Polar metabolites in wild-type C57BL/6N mouse liver (HILIC, negative ion mode)

Livers were taken at necropsy from 16-week-old wild-type C57BL/6N male and female mice kept on standard chow, and snap-frozen in liquid nitrogen. Polar metabolites were extracted and analysed by untargeted hydrophilic interaction chromatography coupled to high-resolution mass spectrometry in negative ion mode. This mode favours acids, sugars and phosphorylated compounds, and signal intensity depends on how readily each compound ionizes as well as on how much of it is present.

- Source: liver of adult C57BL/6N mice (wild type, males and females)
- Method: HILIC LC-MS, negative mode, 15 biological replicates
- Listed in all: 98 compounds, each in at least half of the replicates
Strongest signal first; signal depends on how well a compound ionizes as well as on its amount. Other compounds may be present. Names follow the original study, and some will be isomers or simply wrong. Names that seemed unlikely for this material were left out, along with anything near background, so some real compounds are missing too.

- Glucose
- Malic acid
- Taurine
- Alanine
- Leucine
- Hypoxanthine
- Xanthine
- Pyroglutamic acid
- Nicotinamide
- Valine
- Phenylalanine
- Maltose
- Glutamic acid
- Tyrosine
- Uridine
- Glutamine
- Threonine
- Glutathione disulfide
- Proline
- Pantothenic acid
- Methionine
- Histidine
- Glyceric acid
- Serine
- Taurocholic acid
- Aspartic acid
- N-Acetylglutamic acid
- Dihomo-gamma-linolenic acid
- Asparagine
- Cholic acid
- Tryptophan
- 2-Hydroxyglutaric acid
- Lysine
- Myristic acid
- Ribose
- EPA
- Allantoin
- Succinic acid
- Xanthosine
- Taurochenodeoxycholic acid
- Ornithine
- 4-Pyridoxic acid
- N-Acetylalanine
- 1,5-Anhydroglucitol
- Citric acid
- Orotic acid
- Creatine
- UDP-N-acetylglucosamine
- Fructose 6-phosphate
- AMP
- N-Glycolylneuraminic acid
- Indoxyl sulfate
- Ursodeoxycholic acid
- Phosphoethanolamine
- 3-Aminoisobutyric acid
- Hippuric acid
- N-Acetylneuraminic acid
- Citrulline
- Uric acid
- N-Acetylaspartic acid
- Sedoheptulose 7-phosphate
- Ribose 5-phosphate
- Caprylic acid
- Phosphoenolpyruvic acid
- Capric acid
- Guanosine
- Nicotinic acid
- Creatinine
- Thymine
- 3-Methylhistidine
- Kynurenine
- Pipecolic acid
- Indolelactic acid
- FMN
- N6-Acetyllysine
- Glucuronic acid
- Ketoleucine
- Guanidoacetic acid
- Pyridoxamine 5'-phosphate
- GMP
- ADP
- UMP
- Kynurenic acid
- Saccharopine
- GDP-mannose
- Anserine
- Dihydroxyacetone phosphate
- Arginine
- 5'-Methylthioadenosine
- GDP-fucose
- Indole-3-acetic acid
- UDP-galactose
- Indole-3-propionic acid
- GDP
- IMP
- GTP
- Dihydroorotic acid
- UDP-glucuronic acid

Glucose, malic acid and taurine lead the list, followed by free amino acids and the purine breakdown products hypoxanthine and xanthine. Bile acids made by the liver are also detected, with taurocholic acid above cholic acid and taurochenodeoxycholic acid. Sugar phosphates, UDP-sugars and nucleotides appear further down, as expected for a metabolically active tissue.